MGDG 16:0_18:1

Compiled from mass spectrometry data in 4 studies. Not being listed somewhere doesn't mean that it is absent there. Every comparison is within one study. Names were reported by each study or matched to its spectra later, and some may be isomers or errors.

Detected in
* shoot (Arabidopsis thaliana)	2 studies
* tuber (Solanum tuberosum)	1 study
* berry (Vitis vinifera)	1 study

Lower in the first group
* shoots of 14-day-old Arabidopsis thaliana seedlings grown in vitro | ire1a ire1b double mutant vs wild type, both on 0.003% DMSO mock | 1.5× (n=6)